Newcastle disease virus infection versus mock in human A549 cells: negative-ion LC-MS metabolites and lipids

Human A549 lung adenocarcinoma cells were infected with Newcastle disease virus strain Herts/33 at a multiplicity of infection of 3, or mock-infected, and collected 24 hours later. Newcastle disease virus is an enveloped, negative-sense RNA paramyxovirus of birds that also replicates in many human tumour cells and is studied as an oncolytic agent; its envelope is derived from host membranes. Lipids and small metabolites were measured by untargeted LC-MS in negative ion mode.

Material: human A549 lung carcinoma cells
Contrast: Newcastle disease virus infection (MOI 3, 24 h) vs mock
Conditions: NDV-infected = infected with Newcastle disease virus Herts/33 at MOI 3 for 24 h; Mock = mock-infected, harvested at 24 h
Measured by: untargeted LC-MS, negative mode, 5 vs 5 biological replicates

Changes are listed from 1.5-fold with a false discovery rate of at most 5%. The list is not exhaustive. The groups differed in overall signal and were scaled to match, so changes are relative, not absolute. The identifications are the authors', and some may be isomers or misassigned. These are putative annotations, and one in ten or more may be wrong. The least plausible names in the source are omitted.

Of 145 compounds compared, 18 were higher and 31 lower in “NDV-infected” than in “Mock”.

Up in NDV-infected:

| molecule | fold | replicates agreeing |
| --- | --- | --- |
| UDP-galactose | 5.9x | 5/5 |
| UDP-N-acetylglucosamine | 4.7x | 5/5 |
| Cystathionine | 4.1x | 5/5 |
| UDP-xylose | 3.1x | 5/5 |
| Glycerol 3-phosphate | 2.5x | 5/5 |
| Glycerophosphoethanolamine | 2.3x | 5/5 |
| PE P-18:0/18:1 | 2.1x | 5/5 |
| Fructose 1,6-bisphosphate | 1.9x | 5/5 |
| Adenine | 1.9x | 5/5 |
| PI 40:5 | 1.8x | 5/5 |
| LPG 16:0 | 1.8x | 5/5 |
| CDP | 1.7x | 5/5 |
| LPS 20:4 | 1.7x | 5/5 |
| Ornithine | 1.6x | 5/5 |
| PS 18:0_18:1 | 1.6x | 5/5 |
| PS 38:3 | 1.6x | 5/5 |
| ADP-ribose | 1.5x | 5/5 |
| PE P-18:1_18:1 | 1.5x | 5/5 |

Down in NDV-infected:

| molecule | fold | replicates agreeing |
| --- | --- | --- |
| UDP-glucuronic acid | 4.3x | 5/5 |
| Lactic acid | 3.3x | 5/5 |
| Palmitoleic acid | 3x | 5/5 |
| Val-Asn | 2.6x | 5/5 |
| PC 30:1 | 2.3x | 5/5 |
| Gly-Asp | 2.3x | 5/5 |
| PI 34:2 | 2.2x | 5/5 |
| LPE P-18:1 | 2.1x | 5/5 |
| Ser-Glu | 2.1x | 5/5 |
| PC 32:2 | 2x | 5/5 |
| Proline | 2x | 5/5 |
| gamma-Glu-Val | 2x | 5/5 |
| Ser-His | 1.9x | 5/5 |
| Cys-Gly | 1.9x | 5/5 |
| Cysteine-glutathione disulfide | 1.9x | 5/5 |
| Xanthine | 1.8x | 5/5 |
| Gly-His | 1.8x | 5/5 |
| gamma-Linolenic acid | 1.8x | 5/5 |
| LPE P-16:0 | 1.7x | 5/5 |
| PG 16:0_18:2 | 1.7x | 5/5 |
| Xanthosine | 1.7x | 5/5 |
| LPE 18:1 | 1.7x | 5/5 |
| Glu-Leu | 1.7x | 5/5 |
| Cystine | 1.7x | 5/5 |
| Val-His | 1.7x | 5/5 |
| Serine | 1.7x | 4/5 |
| LPC 18:1 | 1.6x | 5/5 |
| Phenylalanine | 1.6x | 5/5 |
| Pyroglutamic acid | 1.6x | 5/5 |
| Pro-Asn | 1.5x | 5/5 |
| LPC O-16:0 | 1.5x | 5/5 |

Nucleotide sugars rise strongly (UDP-galactose, UDP-N-acetylglucosamine, UDP-xylose), whereas UDP-glucuronic acid falls about fourfold. Glycerol 3-phosphate and glycerophosphoethanolamine increase, several lysophospholipids (LPE P-18:1, LPE P-16:0, LPE 18:1, LPC 18:1, LPC O-16:0) decrease, and PS 18:0_18:1 and PS 38:3 increase, alongside lower lactate and palmitoleic acid. At this dose and time, virus-induced cell stress and death may contribute to some shifts rather than specific reprogramming.